**Plasma polar metabolites in women with prediabetes one hour after 12.5 g whey protein compared with water (positive-mode HILIC)**

Women with prediabetes took part in a cross-over trial. On different fasted mornings they drank water or 12.5 g or 50 g of whey protein isolate from cow's milk, and blood was drawn before the drink and for four hours after it. Whey is a fast-absorbed dairy protein rich in branched-chain and other essential amino acids. Here, plasma taken one hour after the low dose is compared with plasma taken one hour after water.

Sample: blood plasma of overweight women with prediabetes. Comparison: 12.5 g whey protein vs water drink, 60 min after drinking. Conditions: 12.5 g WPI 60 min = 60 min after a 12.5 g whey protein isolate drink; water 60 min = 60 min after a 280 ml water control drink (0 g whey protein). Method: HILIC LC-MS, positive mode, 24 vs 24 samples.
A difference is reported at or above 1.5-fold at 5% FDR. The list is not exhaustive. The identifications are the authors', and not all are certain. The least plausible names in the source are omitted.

Of 20 compounds compared, 4 were higher and none lower in “12.5 g WPI 60 min” than in “water 60 min”.

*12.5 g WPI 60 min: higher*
Molecule,Factor,Replicates agreeing,q
2-Aminoadipic acid,2.8-fold,23/24,9e-10
Isoleucine,2.6-fold,24/24,2e-15
Tryptophan,2-fold,23/24,1e-13
Methionine,1.9-fold,24/24,2e-10

Isoleucine, tryptophan and methionine, all essential amino acids that cannot be made by the body, are among the features that increased, as would follow from absorbing dietary protein. The lysine breakdown product 2-aminoadipic acid also increased.